== Cationic metabolites detected in mouse feces by capillary electrophoresis-mass spectrometry ==

Feces from young adult wild-type mice and mice lacking one functional copy of Kmt2c were pooled for this listing. Kmt2c encodes a histone H3K4 methyltransferase whose haploinsufficiency is associated with autism spectrum disorder. The list gives basic metabolites, mostly amino acids, amines and nucleosides, detected by capillary electrophoresis-mass spectrometry in cation mode.

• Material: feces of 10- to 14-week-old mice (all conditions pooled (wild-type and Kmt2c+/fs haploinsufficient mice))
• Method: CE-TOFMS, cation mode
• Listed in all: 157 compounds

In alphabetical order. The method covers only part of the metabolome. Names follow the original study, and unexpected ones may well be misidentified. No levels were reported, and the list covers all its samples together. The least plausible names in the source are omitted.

• 1,3-Diaminopropane
• 1-Aminopropan-2-ol
• 1-Methyl-4-imidazoleacetic acid
• 1-Methyladenosine
• 1-Methylguanosine
• 1-Methylhistidine
• 2'-Deoxyinosine
• 2-Aminoadipic acid
• 2-Aminobutyric acid
• 3-Aminobutanoic acid
• 3-Aminoisobutyric acid
• 3-Hydroxyanthranilic acid
• 3-Methyladenine
• 3-Methylguanine
• 4-(beta-Acetylaminoethyl)imidazole
• 4-Aminobenzoic acid
• 5-Aminolevulinic acid
• 5-Aminopentanoic acid
• 5-Hydroxylysine
• 7-Methylguanine
• Adenine
• Adenosine
• ADMA
• Ala-Ala
• Alanine
• Alloisoleucine
• Aminoacetone
• Anthranilic acid
• Arg-Glu
• Arginine
• Argininosuccinic acid
• Asparagine
• Aspartic acid
• beta-Alanine
• beta-Alanyllysine
• beta-Guanidinopropionic acid
• Betaine
• Betonicine
• Cadaverine
• CAR 2:0
• Carnitine
• Choline
• Citrulline
• Creatine
• Creatinine
• Cysteine
• Cystine
• Cytidine
• Cytosine
• Deoxycarnitine
• Deoxycytidine
• Deoxyguanosine
• Deoxyuridine
• Diaminopimelic acid
• Dimethylaminoethanol
• Dimethylglycine
• Ectoine
• Ethanolamine
• GABA
• gamma-Glu-Ala
• gamma-Glu-Arg
• gamma-Glu-Asp
• gamma-Glu-Citrulline
• gamma-Glu-Gln
• gamma-Glu-Glu
• gamma-Glu-Gly
• gamma-Glu-His
• gamma-Glu-Leu
• gamma-Glu-Lys
• gamma-Glu-Ornithine
• gamma-Glu-Phe
• gamma-Glu-Ser
• gamma-Glu-Thr
• gamma-Glu-Val
• Glu-Glu
• Gluconolactone
• Glucosamine
• Glutamic acid
• Glutamine
• Gly-Asp
• Gly-Gly
• Glycerol
• Glycerophosphocholine
• Glycine
• Guanine
• Guanosine
• His-Glu
• Histidine
• Homocitrulline
• Homoserine
• Hypotaurine
• Hypoxanthine
• Imidazole-4-acetic acid
• Imidazolepropionic acid
• Inosine
• Isoleucine
• Leucine
• Lysine
• Mannosamine
• Methionine
• Methionine sulfoxide
• N-Acetylglucosamine
• N-Acetylhistidine
• N-Acetyllysine
• N-Acetylornithine
• N-Acetylputrescine
• N-Acetylserine
• N-Methylalanine
• N-Methylarginine
• N-Methylproline
• N1-Acetylspermidine
• N6,N6,N6-Trimethyllysine
• N6-Acetyllysine
• N6-Carboxymethyllysine
• N6-Methyllysine
• N8-Acetylspermidine
• Nicotinamide riboside
• Nicotinic acid
• O-Acetylserine
• Ophthalmic acid
• Ornithine
• Phenylalanine
• Phosphocholine
• Picolinic acid
• Pipecolic acid
• Piperidine
• Proline
• Putrescine
• Pyridoxal
• Pyridoxamine
• Pyridoxamine 5'-phosphate
• Pyridoxine
• S-Adenosylmethionine
• S-Methylmethionine
• Sarcosine
• SDMA
• Ser-Glu
• Serine
• Spermidine
• Stachydrine
• Taurine
• Thiamine
• Thiamine monophosphate
• Thr-Asp
• Threonine
• Thymidine
• Trigonelline
• Trimethylamine
• Trimethylamine N-oxide
• Tryptophan
• Tyr-Glu
• Tyrosine
• Uracil
• Uridine
• Urocanic acid
• Valine
• Xanthine

Diaminopimelic acid, a building block of bacterial peptidoglycan, and the bacterial osmolyte ectoine point to the gut microbial contribution to feces. The list also has many gamma-glutamyl dipeptides, as well as polyamines such as putrescine, cadaverine and spermidine. Stachydrine, betonicine and trigonelline are plant compounds that most likely come from the diet.